# TG 20:1_30:1

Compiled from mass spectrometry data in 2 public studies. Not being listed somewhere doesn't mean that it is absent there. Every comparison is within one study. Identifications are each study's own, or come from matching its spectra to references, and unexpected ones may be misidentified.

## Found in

  blood serum (Homo sapiens) — 1 study
  blood plasma (Homo sapiens) — 1 study

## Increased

  6 months after COVID-19 hospitalization vs healthy controls, in EDTA blood plasma of adults: 1.7x (n=28)
  6-month convalescence vs acute COVID-19, in EDTA blood plasma of adults: 1.5x (n=117)